# PE 32:0

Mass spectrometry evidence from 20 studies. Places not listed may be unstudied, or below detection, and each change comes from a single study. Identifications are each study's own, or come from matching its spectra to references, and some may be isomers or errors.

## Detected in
young adult (Caenorhabditis elegans) [1 study]
lung (Canis lupus familiaris) [1 study]
lung (Canis lupus familiaris with Toxocara canis) [1 study]
foreskin fibroblasts (Homo sapiens) [1 study]
heart left ventricle (Homo sapiens) [1 study]
neuroblastoma PDX-derived organoid cells (Homo sapiens) [1 study]
blood plasma (Homo sapiens) [1 study]
breast milk (Homo sapiens) [1 study]
esophageal squamous cell carcinoma cells (Homo sapiens) [1 study]
monocyte-derived macrophages (Homo sapiens with Mycobacterium tuberculosis) [1 study]
gastrocnemius muscle (Mus musculus) [1 study]
heart (Mus musculus) [1 study]
colon contents (Mus musculus) [1 study]
colon contents (Mus musculus with Toxoplasma gondii) [1 study]
inner ear (Mus musculus) [1 study]
liver (Mus musculus) [1 study]
brown adipose tissue (Mus musculus) [1 study]
alveolar macrophages (Mus musculus) [1 study]
cultured cells (Mycolicibacterium smegmatis) [1 study]
cultured cells (Pseudomonas aeruginosa) [1 study]
cultured cells (Saccharomyces cerevisiae) [1 study]
ocean water column (microbial community) [1 study]